== Metabolites in Staphylococcus aureus RN4220 cells by positive-mode flow-injection MS ==

The plasmid-free laboratory strain Staphylococcus aureus RN4220 was grown for five hours in a rich medium of soy peptone, yeast extract, salt and a little glucose. Filtered and washed cells were extracted in cold organic solvent and injected directly into a high-resolution mass spectrometer in positive ion mode. Signals were named by mass alone using a bacterial metabolic model. Staphylococci take up choline and oxidize it to glycine betaine, which they accumulate as a compatible solute against osmotic stress.

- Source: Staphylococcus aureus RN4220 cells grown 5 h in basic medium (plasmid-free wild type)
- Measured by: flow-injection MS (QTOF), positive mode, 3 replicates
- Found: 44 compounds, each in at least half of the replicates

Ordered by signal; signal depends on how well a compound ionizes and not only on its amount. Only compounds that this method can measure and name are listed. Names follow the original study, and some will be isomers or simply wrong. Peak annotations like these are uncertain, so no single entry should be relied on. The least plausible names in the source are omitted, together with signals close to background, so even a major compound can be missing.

Rank	Molecule	Found in
1	Betaine	3/3
2	Choline	3/3
3	Leucine or Isoleucine	3/3
4	Proline	3/3
5	Arginine	3/3
6	Lysine	3/3
7	Aspartic acid	3/3
8	Glutamic acid	3/3
9	Glutamine	3/3
10	Alanine	3/3
11	Phenylalanine	3/3
12	Histidine	3/3
13	Asparagine	3/3
14	Tyrosine	3/3
15	Methionine	3/3
16	Carnitine	3/3
17	Ornithine	3/3
18	Nicotinamide	3/3
19	Tryptophan	3/3
20	Threonine	3/3
21	Adenosine	3/3
22	Glycine	3/3
23	Citrulline	3/3
24	Sedoheptulose 7-phosphate	3/3
25	3-Methyl-2-oxovaleric acid or Ketoleucine	3/3
26	Serine	3/3
27	3-Methyl-2-oxobutanoic acid	3/3
28	LL-2,6-Diaminopimelic acid	3/3
29	5'-Methylthioadenosine	3/3
30	Ala-Glu	3/3
31	1-Pyrroline-5-carboxylic acid	3/3
32	AMP	3/3
33	Uridine	3/3
34	Guanosine	3/3
35	CTP	3/3
36	Glycerophosphoglycerol	3/3
37	Cytidine	3/3
38	Pantothenic acid	3/3
39	Pantetheine 4'-phosphate	3/3
40	N-Acetylglucosamine	3/3
41	Phosphate	3/3
42	FAD	2/3
43	Nicotinic acid	3/3
44	Malic acid	2/3

Glycine betaine and choline lead by a wide margin, with free amino acids such as leucine or isoleucine, proline, arginine and lysine next. Carnitine, another compatible solute that staphylococci can take up, also appears. Positive and negative ionization favour different compounds, so the ranking reflects ionization as well as amount.